# PC 44:8

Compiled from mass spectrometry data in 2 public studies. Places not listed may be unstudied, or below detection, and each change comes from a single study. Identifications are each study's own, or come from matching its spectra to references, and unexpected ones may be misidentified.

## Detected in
  neuroblastoma PDX-derived organoid cells (Homo sapiens) | 1 study
  ovary (Mytilus edulis) | 1 study
  testis (Mytilus edulis) | 1 study

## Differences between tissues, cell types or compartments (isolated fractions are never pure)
  ovary vs testis [Mytilus edulis]: 1.7-fold higher (n=43)